== TG 20:4_32:1 ==

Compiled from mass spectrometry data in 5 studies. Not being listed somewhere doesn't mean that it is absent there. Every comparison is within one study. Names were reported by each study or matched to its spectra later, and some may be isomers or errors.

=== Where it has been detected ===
- 786-O xenograft tumor (Homo sapiens with Mus musculus) — 1 study
- blood serum (Homo sapiens) — 1 study
- blood plasma (Homo sapiens) — 1 study
- breast cancer cell lines (Homo sapiens) — 1 study
- EO771 cells (Mus musculus) — 1 study

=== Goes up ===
- palmitoleic acid (5 µM, 2 days) vs DMSO — mouse EO771 breast cancer cells — 5.6× (n=3)